== PC 40:9 ==

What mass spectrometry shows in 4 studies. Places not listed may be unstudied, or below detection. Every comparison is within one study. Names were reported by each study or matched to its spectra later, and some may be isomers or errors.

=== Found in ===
- blood plasma (Gadus morhua)  1 study
- heart (Mus musculus)  1 study
- ovary (Mytilus edulis)  1 study
- testis (Mytilus edulis)  1 study
- ocean water column (microbial community)  1 study

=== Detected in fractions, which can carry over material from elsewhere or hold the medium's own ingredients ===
- liver, microsomes (Gadus morhua)  1 study